PGD2

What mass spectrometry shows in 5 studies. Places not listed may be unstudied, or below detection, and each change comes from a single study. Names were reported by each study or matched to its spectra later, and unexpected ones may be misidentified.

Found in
HD11 cells (Gallus gallus)	1 study
skin wound (Mus musculus)	1 study
skin (Mus musculus)	1 study
microglia (Mus musculus)	1 study
bronchoalveolar lavage fluid (Mus musculus)	1 study
bronchoalveolar lavage fluid (Mus musculus with Influenza A virus)	1 study

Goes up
bronchoalveolar lavage fluid of C57BL/6 mice; influenza PR8 infection (19 days) vs mock (PBS, 19 days): 2.8× (n=4)
bronchoalveolar lavage fluid of C57BL/6 mice; influenza PR8 infection (6 days) vs mock (PBS, 19 days): 7.1× (n=4)
bronchoalveolar lavage fluid of C57BL/6 mice; influenza PR8 infection (9 days) vs mock (PBS, 19 days): 9.4× (n=4)
bronchoalveolar lavage fluid of C57BL/6 mice; influenza PR8 infection (11 days) vs mock (PBS, 19 days): 7.9× (n=4)
bronchoalveolar lavage fluid of C57BL/6 mice; influenza PR8 infection (13 days) vs mock (PBS, 19 days): 6.2× (n=3)
bronchoalveolar lavage fluid of C57BL/6 mice; influenza PR8 infection (day 3) vs PBS mock: 1.8× (n=5)
bronchoalveolar lavage fluid of C57BL/6 mice; influenza PR8 infection (day 6) vs PBS mock: 4.1× (n=5)
bronchoalveolar lavage fluid of C57BL/6 mice; influenza PR8 infection (day 9) vs PBS mock: 5× (n=5)
bronchoalveolar lavage fluid of C57BL/6 mice; influenza PR8 infection (day 11) vs PBS mock (day 11): 3.9× (n=5)
bronchoalveolar lavage fluid of C57BL/6 mice; influenza X31 day 7 vs mock (PBS, day 13): 2.9× (n=4)
bronchoalveolar lavage fluid of C57BL/6 mice; influenza PR8 day 9 vs mock (PBS, day 13): 5.3× (n=4)
bronchoalveolar lavage fluid of C57BL/6 mice; influenza PR8 day 13 vs mock (PBS), both at day 13: 3.8× (n=4)

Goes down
chicken HD11 macrophage cells; L. reuteri LR21 treatment vs none, both with LPS: 3.5× (n=5)